Leaf metabolites of southern (Fujian) Kandelia obovata seedlings at -4 °C freezing versus 8 °C, negative-mode LC-MS

Kandelia obovata is a viviparous mangrove whose northward spread is limited by cold. Seedlings raised from hypocotyls collected in Quanzhou, Fujian, at the warmer southern edge of the sampled range, were grown for 19 months in a common garden in Shanghai. They were then cooled stepwise in incubators from 8 °C through 4 °C and 0 °C to -4 °C, and allowed to recover at 0 °C and 4 °C. This comparison sets mature leaves at the -4 °C freezing stage against leaves at the first 8 °C stage, both profiled by untargeted reverse-phase LC-MS in negative ion mode.

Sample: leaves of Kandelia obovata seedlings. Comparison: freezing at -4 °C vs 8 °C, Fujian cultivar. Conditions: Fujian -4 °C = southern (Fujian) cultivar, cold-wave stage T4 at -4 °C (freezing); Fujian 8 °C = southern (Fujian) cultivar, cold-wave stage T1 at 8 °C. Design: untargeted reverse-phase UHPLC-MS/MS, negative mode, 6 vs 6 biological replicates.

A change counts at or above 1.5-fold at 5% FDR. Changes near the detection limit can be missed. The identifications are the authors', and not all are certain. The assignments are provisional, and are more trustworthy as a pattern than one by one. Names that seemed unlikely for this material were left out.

Of 58 compounds compared, none was higher and 3 lower in “Fujian -4 °C” than in “Fujian 8 °C”.

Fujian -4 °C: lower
{"Molecule": "Aspartic acid", "Fold": "5.8-fold", "Replicates agreeing": "6/6", "q": 0.003}
{"Molecule": "Succinic acid", "Fold": "3.1-fold", "Replicates agreeing": "6/6", "q": 0.0009}
{"Molecule": "Glutamic acid", "Fold": "2.8-fold", "Replicates agreeing": "6/6", "q": 0.004}

Aspartate, glutamate and succinate are all lower under freezing, three central metabolites that sit close to the TCA cycle and nitrogen assimilation. The stages were sampled one after another, so the comparison spans both the drop in temperature and the days the plants spent in the incubator.